# Cer 18:0;O2/23:0

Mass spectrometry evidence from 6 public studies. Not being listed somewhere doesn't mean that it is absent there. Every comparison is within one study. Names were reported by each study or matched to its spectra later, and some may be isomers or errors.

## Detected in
- blood plasma (Homo sapiens); 3 studies
- blood (Homo sapiens); 1 study
- feces (Mus musculus); 1 study
- liver (Mus musculus); 1 study

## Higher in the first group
- traumatic ONFH stage I/II vs healthy controls, in blood plasma of adult humans: 2.7x (n=13)
- high-fat diet vs control diet, in liver of male ICR mice: 1.6x (n=6)